# 10,16-Dihydroxyhexadecanoic acid

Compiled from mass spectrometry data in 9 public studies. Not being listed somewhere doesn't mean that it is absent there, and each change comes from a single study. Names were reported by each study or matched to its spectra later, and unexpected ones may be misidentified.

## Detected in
  forest soil (microbial community) — 2 studies
  whole plant (Arabidopsis thaliana) — 1 study
  pistil (Clematis) — 1 study
  leaf (Ginkgo biloba) — 1 study
  leaf (Osmanthus fragrans) — 1 study
  rhizosphere soil (microbial community with Salix matsudana) — 1 study
  rhizosphere soil (microbial community with Carthamus tinctorius) — 1 study

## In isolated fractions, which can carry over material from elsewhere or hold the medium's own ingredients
  root exudates (Zostera marina) — 1 study